## Metabolite differences between leaves and roots of Oldenlandia diffusa

Oldenlandia diffusa (Hedyotis diffusa) is a Rubiaceae herb valued in traditional Chinese medicine. Leaves and roots were taken from nursery-grown plants at flowering, freeze-dried and extracted in 70% methanol. The extracts were profiled by widely targeted LC-MS/MS in negative ion mode, and leaves are compared here with roots.

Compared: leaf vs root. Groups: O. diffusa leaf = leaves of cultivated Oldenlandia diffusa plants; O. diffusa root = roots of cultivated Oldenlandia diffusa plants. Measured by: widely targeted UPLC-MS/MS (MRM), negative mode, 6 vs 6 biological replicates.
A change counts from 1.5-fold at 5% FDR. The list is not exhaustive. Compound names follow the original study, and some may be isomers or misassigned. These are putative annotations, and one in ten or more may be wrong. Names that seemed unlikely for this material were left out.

Of 38 compounds compared, 17 were higher and 12 lower in “O. diffusa leaf” than in “O. diffusa root”.

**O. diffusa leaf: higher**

| name | factor | consistent replicates | q |
| --- | --- | --- | --- |
| 5-p-Coumaroylquinic acid | 950x | 6/6 | 2e-15 |
| Coumaroylquinic acid | 860x | 6/6 | 1e-16 |
| Geniposidic acid | 56x | 6/6 | 7e-08 |
| Isochlorogenic acid B | 30x | 6/6 | 2e-11 |
| Kaempferol 3-sophoroside | 29x | 6/6 | 1e-13 |
| Vanillic acid | 12x | 6/6 | 3e-12 |
| Monotropein | 8.1x | 6/6 | 5e-10 |
| 1-O-Vanilloylglucose | 6.7x | 6/6 | 3e-15 |
| Deacetylasperulosidic acid | 5.7x | 6/6 | 8e-16 |
| Loganic acid | 5.3x | 6/6 | 2e-15 |
| Ursolic acid (tentative) | 2.8x | 6/6 | 5e-09 |
| Ferulic acid (tentative) | 2.3x | 6/6 | 2e-08 |
| Caffeic acid | 1.9x | 6/6 | 4e-06 |
| 4-Hydroxybenzoic acid glucoside | 1.8x | 6/6 | 8e-08 |
| 2-Hydroxy-3-methylanthraquinone | 1.6x | 6/6 | 1e-07 |

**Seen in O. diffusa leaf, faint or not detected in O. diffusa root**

| compound | replicates detected |
| --- | --- |
| Cryptochlorogenic acid | 6/6 |
| Isoquercitrin | 6/6 |

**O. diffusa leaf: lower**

| molecule | factor | consistent replicates | q |
| --- | --- | --- | --- |
| Phosphoethanolamine | 14x | 6/6 | 1e-15 |
| Alizarin (tentative) | 12x | 6/6 | 1e-08 |
| 10-O-Caffeoylgeniposidic acid | 8.4x | 6/6 | 5e-10 |
| Rutin | 6.7x | 6/6 | 5e-14 |
| 4-Hydroxybenzoic acid | 4.7x | 6/6 | 2e-14 |
| 1-(4-Hydroxybenzoyl)glucose | 4.6x | 6/6 | 1e-15 |
| 1-O-p-Coumaroyl-beta-D-glucose | 4.4x | 5/5 | 9e-12 |
| Deacetylasperuloside | 4.4x | 6/6 | 1e-14 |
| Deacetylasperulosidic acid methyl ester | 4.4x | 6/6 | 9e-15 |
| Syringic acid | 3.3x | 6/6 | 6e-12 |
| Asperulosidic acid | 2.7x | 6/6 | 1e-13 |
| 4-Hydroxybenzaldehyde | 1.9x | 6/6 | 1e-09 |

Leaves accumulate coumaroylquinic acids at close to a thousandfold the root level, along with more geniposidic acid, kaempferol 3-sophoroside and vanillic acid. Cryptochlorogenic acid and isoquercitrin were detected only in leaves. Roots are higher in phosphoethanolamine, alizarin (tentative), 10-O-caffeoylgeniposidic acid and rutin.